**Asn-Phe**

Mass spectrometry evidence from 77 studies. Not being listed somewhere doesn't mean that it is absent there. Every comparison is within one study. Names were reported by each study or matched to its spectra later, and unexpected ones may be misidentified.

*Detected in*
  feces (Mus musculus)  11 studies
  feces (Homo sapiens)  8 studies
  cecal contents (Mus musculus)  4 studies
  colon contents (Mus musculus)  4 studies
  rumen fluid (Bos taurus)  2 studies
  feces (Rattus norvegicus)  2 studies
  intestinal contents (Acrossocheilus fasciatus)  1 study
  feces (Andrias davidianus)  1 study
  abdomen (Apis mellifera)  1 study
  whole plant (Arabidopsis thaliana)  1 study
  leaf (Arabidopsis thaliana)  1 study
  leaf (Arabidopsis thaliana with Pseudomonas syringae)  1 study
  polyp (Aurelia coerulea)  1 study
  polyp (Aurelia coerulea with Bacillus paramycoides)  1 study
  fruiting body (Auricularia heimuer)  1 study
  cultured cells (Bacillus siamensis)  1 study
  leaf (Bougainvillea spectabilis)  1 study
  inflorescence (Cannabis sativa)  1 study
  rumen fluid (Capra hircus)  1 study
  seed (Chenopodium album)  1 study
  seed (Chenopodium formosanum)  1 study
  seed (Chenopodium quinoa)  1 study
  leaf (Chimonobambusa quadrangularis)  1 study
  hindgut (Cyprinus carpio)  1 study
  hindgut (Cyprinus carpio with Aeromonas hydrophila)  1 study
  cecal contents (Gallus gallus)  1 study
  cecum (Gallus gallus)  1 study
  jejunal contents (Gallus gallus)  1 study
  leaf (Glycine max)  1 study
  root (Glycine max)  1 study
  seed (Glycine max)  1 study
  stem (Glycine max)  1 study
  liver (Homo sapiens)  1 study
  HONE-1 cells (Homo sapiens)  1 study
  HCT116 cells (Homo sapiens)  1 study
  stomach (Homo sapiens)  1 study
  diabetic foot ulcer (Homo sapiens with Staphylococcus aureus)  1 study
  anterior insular cortex (Macaca fascicularis)  1 study
  parietal cortex (Macaca fascicularis)  1 study
  primary visual cortex (Macaca fascicularis)  1 study
  intestinal contents (Micropterus salmoides)  1 study
  heart left ventricle (Mus musculus)  1 study
  feces (Mus musculus with Saccharomyces boulardii)  1 study
  colon (Mus musculus)  1 study
  subcutaneous adipose tissue (Mus musculus)  1 study
  colonic contents (Mus musculus)  1 study
  gut contents (Mus musculus)  1 study
  cultured cells (Nostoc sp.)  1 study
  mycelium (Penicillium italicum)  1 study
  cecal contents (Rattus norvegicus)  1 study
  esophagus (Rattus norvegicus)  1 study
  feces (Rhinolophus ferrumequinum)  1 study
  intestine (Seriola dumerili)  1 study
  intestinal contents (Siniperca chuatsi)  1 study
  colon contents (Sus scrofa)  1 study
  feces (Trachemys scripta elegans)  1 study
  mycelium (Verticillium dahliae)  1 study

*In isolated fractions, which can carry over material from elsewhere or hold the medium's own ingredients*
  cell suspension culture, soluble fraction (Arabidopsis thaliana)  1 study
  cultured cells, culture medium (Bacillus sp. HC-1)  1 study
  cultured cells, culture medium (Enterococcus faecium)  1 study
  cultured cells, culture medium (Gordonia sp. HAEJ-1)  1 study
  cultured cells, culture medium (Leucobacter sp. HA-1 with Bacillus sp. HC-1)  1 study
  cultured cells, culture medium (Leucobacter sp. HA-1 with Gordonia sp. HAEJ-1)  1 study
  cultured cells, culture medium (Limosilactobacillus fermentum)  1 study
  cultured cells, culture medium (Pseudarthrobacter oxydans)  1 study
  cultured cells, culture medium (Streptomyces sp. HU2014)  1 study
  synthetic bacterial community culture, culture medium (microbial community)  1 study

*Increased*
  polyps of the moon jellyfish Aurelia coerulea; co-culture with Bacillus SG15 vs seawater, 32 days: 1.7-fold (n=6)

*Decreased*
  stool of human infants vs stool of postpartum mothers; infants vs their mothers, 3 months postpartum: 2.6-fold (n=41)